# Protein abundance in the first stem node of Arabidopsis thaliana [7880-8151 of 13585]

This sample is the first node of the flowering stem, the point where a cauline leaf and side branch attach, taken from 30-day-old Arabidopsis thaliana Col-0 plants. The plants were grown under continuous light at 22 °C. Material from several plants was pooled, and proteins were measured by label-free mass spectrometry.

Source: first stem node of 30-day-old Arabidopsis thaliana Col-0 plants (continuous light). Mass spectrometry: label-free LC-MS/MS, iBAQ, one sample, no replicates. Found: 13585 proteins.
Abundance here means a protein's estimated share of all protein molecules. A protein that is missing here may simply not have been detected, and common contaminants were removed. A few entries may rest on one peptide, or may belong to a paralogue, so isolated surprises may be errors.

| rank | symbol | description | amount (ppm) |
| --- | --- | --- | --- |
| 7880 | URGT1 | UDP-rhamnose/UDP-galactose transporter 1 | 3.3 |
| 7881 | APC3 | Calcium-dependent mitochondrial ATP-magnesium/phosphate carrier protein 3 | 3.3 |
| 7882 | AT5G50340 |  | 3.3 |
| 7883 | At5g58020 | (thale cress) hypothetical protein | 3.3 |
| 7884 | At5g44450 | Alpha N-terminal protein methyltransferase 1 | 3.3 |
| 7885 | LACS2 | Long chain acyl-CoA synthetase 2 | 3.3 |
| 7886 | MTR4 | DExH-box ATP-dependent RNA helicase DExH9 | 3.3 |
| 7887 | At3g14910 | At3g14910 | 3.3 |
| 7888 | At3g15940 | Glycosyl transferase family 1 domain-containing protein | 3.3 |
| 7889 | RPL13AC | Large ribosomal subunit protein uL13x | 3.3 |
| 7890 | At1g67880 | Beta-1,4-N-acetylglucosaminyltransferase family protein | 3.3 |
| 7891 | CAF1-10 | Probable CCR4-associated factor 1 homolog 10 | 3.3 |
| 7892 | B1L | Protein BYPASS1-LIKE | 3.3 |
| 7893 | At5g03190 | (thale cress) hypothetical protein | 3.3 |
| 7894 | At1g31130 | Polyadenylate-binding protein 1-B-binding protein | 3.2 |
| 7895 | At3g04180 | Germin-like protein subfamily 1 member 4 | 3.2 |
| 7896 | LHP1 | Chromo domain-containing protein LHP1 | 3.2 |
| 7897 | MTA | N(6)-adenosine-methyltransferase MT-A70-like | 3.2 |
| 7898 | At2g26920 | (thale cress) hypothetical protein | 3.2 |
| 7899 | AAE20 | Benzoate--CoA ligase, peroxisomal | 3.2 |
| 7900 | EXPA9 | Expansin-A9 | 3.2 |
| 7901 | At1g76470 | NAD(P)-binding Rossmann-fold superfamily protein | 3.2 |
| 7902 | At1g30680 | Twinkle homolog protein, chloroplastic/mitochondrial | 3.2 |
| 7903 | PLP3A | Thioredoxin domain-containing protein PLP3A | 3.2 |
| 7904 | At3g54130 | Ataxin-3 homolog | 3.2 |
| 7905 | SFC1 | Mitochondrial succinate-fumarate transporter 1 | 3.2 |
| 7906 | At4g36500 | (thale cress) hypothetical protein | 3.2 |
| 7907 | At1g64840 | F-box/kelch-repeat protein At1g64840 | 3.2 |
| 7908 | At1g61740 | Sulfite exporter TauE/SafE family protein 2 | 3.2 |
| 7909 | At3g51320 | Pentatricopeptide repeat-containing protein At3g51320 | 3.2 |
| 7910 | At1g74300 | Alpha/beta-Hydrolases superfamily protein | 3.2 |
| 7911 | SDE3 | Probable RNA helicase SDE3 | 3.2 |
| 7912 | CYP81D8 |  | 3.2 |
| 7913 | TOM9-2 | Mitochondrial import receptor subunit TOM9-2 | 3.2 |
| 7914 | NRPC2 | DNA-directed RNA polymerase III subunit 2 | 3.2 |
| 7915 | At5g08270 | C5orf35 | 3.2 |
| 7916 | EPS1 | Protein ENHANCED PSEUDOMONAS SUSCEPTIBILITY 1 | 3.2 |
| 7917 | SHH2 | Protein SAWADEE HOMEODOMAIN HOMOLOG 2 | 3.2 |
| 7918 | P23-2 | Co-chaperone protein p23-2 | 3.2 |
| 7919 | At1g14270 | CAAX amino terminal protease family protein | 3.2 |
| 7920 | At1g32360 | Zinc finger CCCH domain-containing protein 12 | 3.2 |
| 7921 | At1g30550 | Trimethylguanosine synthase | 3.2 |
| 7922 | ANT1 | Amino acid transporter ANT1 | 3.2 |
| 7923 | At5g58770 | Dehydrodolichyl diphosphate synthase 2 | 3.2 |
| 7924 | At5g37590 | Tetratricopeptide repeat (TPR)-like superfamily protein | 3.2 |
| 7925 | AT5G47620 |  | 3.2 |
| 7926 | At5g66560 | BTB/POZ domain-containing protein At5g66560 | 3.2 |
| 7927 | At5g65880 | At5g65880 | 3.2 |
| 7928 | FPA | Flowering time control protein FPA | 3.2 |
| 7929 | OSCA1.3 | Hyperosmolality-gated Ca2+ permeable channel 1.3 | 3.2 |
| 7930 | TGH | G patch domain-containing protein TGH | 3.2 |
| 7931 | At3g13510 | (thale cress) hypothetical protein | 3.2 |
| 7932 | SK2 | Shikimate kinase 2, chloroplastic | 3.2 |
| 7933 | VPS28-2 | Vacuolar protein sorting-associated protein 28 homolog 2 | 3.2 |
| 7934 | PCMP-H38 | Pentatricopeptide repeat-containing protein At5g48910 | 3.2 |
| 7935 | ALIS1 | ALA-interacting subunit 1 | 3.2 |
| 7936 | At4g28450 | DDB1- and CUL4-associated factor 13 | 3.2 |
| 7937 | AT5G51350 |  | 3.2 |
| 7938 | KIN4C | Kinesin-like protein KIN-4C | 3.2 |
| 7939 | ALKBH10B | RNA demethylase ALKBH10B | 3.2 |
| 7940 | TAF15 | Transcription initiation factor TFIID subunit 15 | 3.2 |
| 7941 | At1g24300 | GYF domain-containing protein | 3.2 |
| 7942 | At3g16220 | Uncharacterized protein At3g16220 | 3.2 |
| 7943 | ATHB-15 | Homeobox-leucine zipper protein ATHB-15 | 3.2 |
| 7944 | RID2 | 18S rRNA (guanine-N(7))-methyltransferase RID2 | 3.2 |
| 7945 | EXPA14 | Expansin-A14 | 3.2 |
| 7946 | At2g39190 | ABC1 atypical kinase-like domain-containing protein | 3.2 |
| 7947 | AT5G48240 |  | 3.2 |
| 7948 | ECT11 |  | 3.2 |
| 7949 | CST | Probable serine/threonine-protein kinase CST | 3.2 |
| 7950 | At3g04490 | Exportin-4 | 3.2 |
| 7951 | APUM4 | Pumilio homolog 4 | 3.2 |
| 7952 | At1g34300 | G-type lectin S-receptor-like serine/threonine-protein kinase At1g34300 | 3.2 |
| 7953 | At4g28025 | Uncharacterized protein At4g28025 | 3.2 |
| 7954 | CYP95 | Peptidyl-prolyl cis-trans isomerase CYP95 | 3.2 |
| 7955 | NRPD4 | DNA-directed RNA polymerases IV and V subunit 4 | 3.2 |
| 7956 | PUB62 | U-box domain-containing protein 62 | 3.2 |
| 7957 | FIE | Polycomb group protein FERTILIZATION-INDEPENDENT ENDOSPERM | 3.1 |
| 7958 | At5g25930 | AT5G25930 protein | 3.1 |
| 7959 | At1g19540 | NmrA-like domain-containing protein | 3.1 |
| 7960 | PEX6 | Peroxisomal ATPase PEX6 | 3.1 |
| 7961 | SULTR3;3 | Probable sulfate transporter 3.3 | 3.1 |
| 7962 | At2g18850 | Uncharacterized protein At2g18850 | 3.1 |
| 7963 | ARID5 | AT-rich interactive domain-containing protein 5 | 3.1 |
| 7964 | SUN3 | SUN domain-containing protein 3 | 3.1 |
| 7965 | SCPL40 | Serine carboxypeptidase-like 40 | 3.1 |
| 7966 | RPL12A | Large ribosomal subunit protein uL11z | 3.1 |
| 7967 | HIPP32 | Heavy metal-associated isoprenylated plant protein 32 | 3.1 |
| 7968 | At1g33230 | TMPIT-like protein | 3.1 |
| 7969 | LRK10L-1.4 | LEAF RUST 10 DISEASE-RESISTANCE LOCUS RECEPTOR-LIKE PROTEIN KINASE-like 1.4 | 3.1 |
| 7970 | At5g06440 | AT5G06440 protein | 3.1 |
| 7971 | ALD1 | Aminotransferase ALD1, chloroplastic | 3.1 |
| 7972 | At1g68650 | GDT1-like protein 5 | 3.1 |
| 7973 | VPS20.1 | Vacuolar protein sorting-associated protein 20 homolog 1 | 3.1 |
| 7974 | At5g61310 | Probable cytochrome c oxidase subunit 5C-3 | 3.1 |
| 7975 | AT4G38500 |  | 3.1 |
| 7976 | At5g19100 | Eukaryotic aspartyl protease family protein | 3.1 |
| 7977 | XYN2 | Endo-1,4-beta-xylanase 2 | 3.1 |
| 7978 | At1g06720 | P-loop containing nucleoside triphosphate hydrolases superfamily protein | 3.1 |
| 7979 | At4g25870 | At4g25870 | 3.1 |
| 7980 | PRFB2 | Peptide chain release factor PrfB2, chloroplastic | 3.1 |
| 7981 | At2g29590 | Acyl-coenzyme A thioesterase 13 | 3.1 |
| 7982 | At5g49945 | Uncharacterized protein At5g49945 | 3.1 |
| 7983 | PP2C46 | Probable protein phosphatase 2C 46 | 3.1 |
| 7984 | SMT3 | 24-methylenesterol C-methyltransferase 3 | 3.1 |
| 7985 | At1g02870 | Nucleolar protein 16 | 3.1 |
| 7986 | At2g38430 | DUF7903 domain-containing protein | 3.1 |
| 7987 | SCAB1 | Stomatal closure-related actin-binding protein 1 | 3.1 |
| 7988 | TUBG2 | Tubulin gamma-2 chain | 3.1 |
| 7989 | AT1G61990 |  | 3.1 |
| 7990 | At1g73170 | P-loop containing nucleoside triphosphate hydrolases superfamily protein | 3.1 |
| 7991 | At1g28400 | F3M18.16 | 3.1 |
| 7992 | At4g01090 | AT4G01090 protein | 3.1 |
| 7993 | At2g43540 | At2g43540 | 3.1 |
| 7994 | SP1L2 | Protein SPIRAL1-like 2 | 3.1 |
| 7995 | AT5G37530 |  | 3.1 |
| 7996 | PAT09 | Probable protein S-acyltransferase 9 | 3.1 |
| 7997 | At4g35560 | Uncharacterized protein At4g35560 | 3.1 |
| 7998 | PIMT2 | Protein-L-isoaspartate O-methyltransferase 2 | 3.1 |
| 7999 | ASK4 | SKP1-like protein 4 | 3.1 |
| 8000 | BET12 | Bet1-like SNARE 1-2 | 3.1 |
| 8001 | SWC4 | SWR1-complex protein 4 | 3.1 |
| 8002 | At4g28940 | Phosphorylase superfamily protein | 3.1 |
| 8003 | OCT5 | Organic cation/carnitine transporter 5 | 3.1 |
| 8004 | At5g02130 | Tetratricopeptide repeat (TPR)-like superfamily protein | 3.1 |
| 8005 | NAT12 | Nucleobase-ascorbate transporter 12 | 3.1 |
| 8006 | At3g10760 | (thale cress) hypothetical protein | 3.1 |
| 8007 | AT5G41470 |  | 3.1 |
| 8008 | At5g50970 | Transducin family protein / WD-40 repeat family protein | 3.1 |
| 8009 | HISN5B | Imidazoleglycerol-phosphate dehydratase 2, chloroplastic | 3.1 |
| 8010 | MED16 | Mediator of RNA polymerase II transcription subunit 16 | 3.1 |
| 8011 | CSTF50 | Cleavage stimulation factor subunit 50 | 3.1 |
| 8012 | PAT10 | Protein S-acyltransferase 10 | 3.1 |
| 8013 | At5g20100 | Plant/protein | 3.1 |
| 8014 | TFB1-1 | General transcription and DNA repair factor IIH subunit TFB1-1 | 3.1 |
| 8015 | IMP4 |  | 3.1 |
| 8016 | VIR | Protein virilizer homolog | 3.1 |
| 8017 | AT5G16520 |  | 3.1 |
| 8018 | SPL1 | Squamosa promoter-binding-like protein 1 | 3.1 |
| 8019 | PAT1H1 | Protein PAT1 homolog 1 | 3.1 |
| 8020 | SRK2E | Serine/threonine-protein kinase SRK2E | 3.1 |
| 8021 | XLG3 | Extra-large guanine nucleotide-binding protein 3 | 3.1 |
| 8022 | At5g59700 | Probable receptor-like protein kinase At5g59700 | 3.1 |
| 8023 | At2g17705 | MsrB domain-containing protein | 3.1 |
| 8024 | PUB43 | U-box domain-containing protein 43 | 3.1 |
| 8025 | ENGASE2 | Cytosolic endo-beta-N-acetylglucosaminidase 2 | 3.1 |
| 8026 | MRG1 | Protein MRG1 | 3.1 |
| 8027 | RF298 | Putative E3 ubiquitin-protein ligase RF298 | 3.1 |
| 8028 | At3g03650 | AT3G03650 protein | 3.1 |
| 8029 | SAQR | Senescence-associated and QQS-related protein | 3.1 |
| 8030 | At1g55280 | DUF7755 domain-containing protein | 3.1 |
| 8031 | NGA1 | B3 domain-containing transcription factor NGA1 | 3.1 |
| 8032 | RPS17D | Small ribosomal subunit protein eS17w | 3.1 |
| 8033 | HIPP06 | Heavy metal-associated isoprenylated plant protein 6 | 3.1 |
| 8034 | At2g39170 | (thale cress) hypothetical protein | 3.1 |
| 8035 | GK3 | Guanylate kinase 3, chloroplastic | 3.1 |
| 8036 | NPF2.13 | Protein NRT1/ PTR FAMILY 2.13 | 3.1 |
| 8037 | PCN | WD repeat-containing protein PCN | 3.1 |
| 8038 | FUT13 | Alpha-(1,4)-fucosyltransferase | 3.1 |
| 8039 | At4g19450 | Major facilitator superfamily protein | 3.1 |
| 8040 | PSAT | Phospholipid--sterol O-acyltransferase | 3.1 |
| 8041 | AAP19-2 | AP-1 complex subunit sigma-2 | 3.1 |
| 8042 | At3g21290 | (thale cress) hypothetical protein | 3 |
| 8043 | TPST | Protein-tyrosine sulfotransferase | 3 |
| 8044 | KIN7E | Kinesin-like protein KIN-7E | 3 |
| 8045 | At5g13310 | (thale cress) hypothetical protein | 3 |
| 8046 | LBD15 | LOB domain-containing protein 15 | 3 |
| 8047 | At1g27300 | F17L21.9 | 3 |
| 8048 | EXPA8 | Expansin-A8 | 3 |
| 8049 | At5g27970 | ARM repeat superfamily protein | 3 |
| 8050 | ARPC4 | Actin-related protein 2/3 complex subunit 4 | 3 |
| 8051 | At3g04820 | Pseudouridine synthase family protein | 3 |
| 8052 | TBL35 | Protein trichome birefringence-like 35 | 3 |
| 8053 | GIP1L | GBF-interacting protein 1-like | 3 |
| 8054 | YIP4A | Protein YIP4a | 3 |
| 8055 | POLD1 | DNA polymerase delta catalytic subunit | 3 |
| 8056 | GFS12 | Protein GFS12 | 3 |
| 8057 | At1g19480 | HhH-GPD domain-containing protein | 3 |
| 8058 | MED17 | Mediator of RNA polymerase II transcription subunit 17 | 3 |
| 8059 | At4g13110 | Uncharacterized protein At4g13110 | 3 |
| 8060 | ESD4 | Ubiquitin-like-specific protease ESD4 | 3 |
| 8061 | CIPK25 | CBL-interacting serine/threonine-protein kinase 25 | 3 |
| 8062 | At1g23390 | F-box/kelch-repeat protein At1g23390 | 3 |
| 8063 | DTX33 | Protein DETOXIFICATION 33 | 3 |
| 8064 | At1g06200 | Peptidase S24/S26A/S26B/S26C family protein | 3 |
| 8065 | HAKAI | E3 ubiquitin-protein ligase HAKAI homolog | 3 |
| 8066 | SQE3 | Squalene epoxidase 3 | 3 |
| 8067 | TGA5 | Transcription factor TGA5 | 3 |
| 8068 | BLH3 | BEL1-like homeodomain protein 3 | 3 |
| 8069 | At3g54970 | D-aminoacid aminotransferase-like PLP-dependent enzymes superfamily protein | 3 |
| 8070 | CPI1 | Cycloeucalenol cycloisomerase | 3 |
| 8071 | At4g21770 | RNA pseudouridine synthase 6, chloroplastic | 3 |
| 8072 | BASS5 | Probable sodium/metabolite cotransporter BASS5, chloroplastic | 3 |
| 8073 | OFUT27 | O-fucosyltransferase 27 | 3 |
| 8074 | TRM10 |  | 3 |
| 8075 | GFAT1 | Glutamine--fructose-6-phosphate aminotransferase [isomerizing] 1 | 3 |
| 8076 | TADA | tRNA(adenine(34)) deaminase, chloroplastic | 3 |
| 8077 | At5g66180 | SAM-dependent MTase RsmB/NOP-type domain-containing protein | 3 |
| 8078 | OFUT39 | O-fucosyltransferase 39 | 3 |
| 8079 | At1g78070 | Transducin/WD40 repeat-like superfamily protein | 3 |
| 8080 | PMIR1 | Protein PLASTID MOVEMENT IMPAIRED 1-RELATED 1 | 3 |
| 8081 | At1g71780 | WD repeat protein | 3 |
| 8082 | SWI3D | SWI/SNF complex subunit SWI3D | 3 |
| 8083 | IP5P1 | Type I inositol polyphosphate 5-phosphatase 1 | 3 |
| 8084 | IQD21 | Protein IQ-DOMAIN 21 | 3 |
| 8085 | SYP21 | Syntaxin-21 | 3 |
| 8086 | At4g15955 | Alpha/beta-Hydrolases superfamily protein | 3 |
| 8087 | rsgA | Small ribosomal subunit biogenesis GTPase RsgA 1, mitochondrial | 3 |
| 8088 | At5g26760 | Putative RNA polymerase II subunit B1 CTD phosphatase RPAP2 homolog | 3 |
| 8089 | BPM2 | BTB/POZ and MATH domain-containing protein 2 | 3 |
| 8090 | At4g13220 | AT4G13220 protein | 3 |
| 8091 | At5g37070 | (thale cress) hypothetical protein | 3 |
| 8092 | At5g48680 | At5g48680 | 3 |
| 8093 | BAC1 | Mitochondrial arginine transporter BAC1 | 3 |
| 8094 | YLMG1-1 | YlmG homolog protein 1-1, chloroplastic | 3 |
| 8095 | At2g26600 | glucan endo-1,3-beta-D-glucosidase | 3 |
| 8096 | gpmA2 | 2,3-bisphosphoglycerate-dependent phosphoglycerate mutase 2 | 3 |
| 8097 | At5g15750 | U3 small nucleolar ribonucleoprotein protein IMP3 | 3 |
| 8098 | YLMG1-2 | YlmG homolog protein 1-2, chloroplastic | 3 |
| 8099 | At5g37540 | Peptidase A1 domain-containing protein | 3 |
| 8100 | CLPX2 | CLP protease regulatory subunit CLPX2, mitochondrial | 3 |
| 8101 | MAPKKK3 | Mitogen-activated protein kinase kinase kinase 3 | 3 |
| 8102 | SIP2-1 | Probable aquaporin SIP2-1 | 3 |
| 8103 | CDS1 | Phosphatidate cytidylyltransferase 1 | 3 |
| 8104 | OFUT8 | O-fucosyltransferase 8 | 3 |
| 8105 | FUT11 | Glycoprotein 3-alpha-L-fucosyltransferase A | 2.9 |
| 8106 | NAC019 | NAC domain-containing protein 19 | 2.9 |
| 8107 | MAN7 | Mannan endo-1,4-beta-mannosidase 7 | 2.9 |
| 8108 | At5g47830 | At5g47830 | 2.9 |
| 8109 | PBL36 | Serine/threonine-protein kinase PBL36 | 2.9 |
| 8110 | ATG8D | Autophagy-related protein 8d | 2.9 |
| 8111 | At3g27700 | Zinc finger CCCH domain-containing protein 41 | 2.9 |
| 8112 | LIG4 | DNA ligase 4 | 2.9 |
| 8113 | At1g04830 | Ypt/Rab-GAP domain of gyp1p superfamily protein | 2.9 |
| 8114 | AT3G13670 |  | 2.9 |
| 8115 | At5g24450 | Transcription factor IIIC, subunit 5 | 2.9 |
| 8116 | MED20A | Mediator of RNA polymerase II transcription subunit 20a | 2.9 |
| 8117 | CALS11 | Callose synthase 11 | 2.9 |
| 8118 | LYK5 | Protein LYK5 | 2.9 |
| 8119 | QRT3 | Polygalacturonase QRT3 | 2.9 |
| 8120 | At3g04890 | AT3G04890 protein | 2.9 |
| 8121 | FAB1A | 1-phosphatidylinositol-3-phosphate 5-kinase FAB1A | 2.9 |
| 8122 | At5g01230 | Putative tRNA (cytidine(32)/guanosine(34)-2'-O)-methyltransferase | 2.9 |
| 8123 | AT1G07705 |  | 2.9 |
| 8124 | DPBF3 | ABSCISIC ACID-INSENSITIVE 5-like protein 2 | 2.9 |
| 8125 | At5g03930 | F-box protein | 2.9 |
| 8126 | At5g39900 | Translation factor GUF1 homolog, mitochondrial | 2.9 |
| 8127 | At2g45630 | Putative glycerate dehydrogenase | 2.9 |
| 8128 | SIB1 | Sigma factor binding protein 1, chloroplastic | 2.9 |
| 8129 | PLT4 | Probable polyol transporter 4 | 2.9 |
| 8130 | MRL1 | Pentatricopeptide repeat-containing protein MRL1, chloroplastic | 2.9 |
| 8131 | At4g33140 | AT4g33140/F4I10_70 | 2.9 |
| 8132 | At4g09580 | Uncharacterized membrane protein At4g09580 | 2.9 |
| 8133 | MSL5 | Mechanosensitive ion channel protein 5 | 2.9 |
| 8134 | At1g04140 | Transducin family protein / WD-40 repeat family protein | 2.9 |
| 8135 | PUB20 | U-box domain-containing protein 20 | 2.9 |
| 8136 | At1g48580 | Nuclear localized protein | 2.9 |
| 8137 | ASIL2 | Trihelix transcription factor ASIL2 | 2.9 |
| 8138 | CM3 | Chorismate mutase 3, chloroplastic | 2.9 |
| 8139 | At2g35360 | Ubiquitin family protein | 2.9 |
| 8140 | ARF2-A |  | 2.9 |
| 8141 | CYP711A1 | Cytochrome P450 711A1 | 2.9 |
| 8142 | SBT1.9 | Subtilisin-like protease SBT1.9 | 2.9 |
| 8143 | NET1B | Protein NETWORKED 1B | 2.9 |
| 8144 | At5g65205 | AT5g10050/T31P16_40 | 2.9 |
| 8145 | At5g20600 | AT5g20600/F7C8_190 | 2.9 |
| 8146 | At4g10110 | At4g10100 | 2.9 |
| 8147 | RER6 | Protein RETICULATA-RELATED 6, chloroplastic | 2.9 |
| 8148 | At4g04750 | Sugar transporter ERD6-like 14 | 2.9 |
| 8149 | JAL19 | Jacalin-related lectin 19 | 2.9 |
| 8150 | BZIP68 | bZIP transcription factor 68 | 2.9 |
| 8151 | At4g33945 | Armadillo repeat-containing protein 6 | 2.9 |